# SM 18:2;O2/24:1

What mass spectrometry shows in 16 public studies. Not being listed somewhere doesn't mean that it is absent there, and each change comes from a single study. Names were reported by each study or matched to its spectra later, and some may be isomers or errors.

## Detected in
- blood plasma (Homo sapiens) | 6 studies
- HCT116 cells (Homo sapiens) | 1 study
- colorectal tumor (Homo sapiens) | 1 study
- breast (Homo sapiens) | 1 study
- blood plasma (Homo sapiens with Trypanosoma brucei) | 1 study
- liver (Mus musculus) | 1 study
- heart (Mus musculus) | 1 study
- skin wound (Mus musculus) | 1 study
- skin (Mus musculus) | 1 study
- milk (Mus musculus) | 1 study
- kidney (Mus musculus) | 1 study
- blood serum (Sus scrofa) | 1 study

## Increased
- 30% cellulose fiber diet vs regular diet — liver of young male C57BL/6J mice — 2-fold (n=5)

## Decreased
- ECI2 overexpression vs negative control vector — human HCT116 colorectal cancer cells — 1.5-fold (n=3)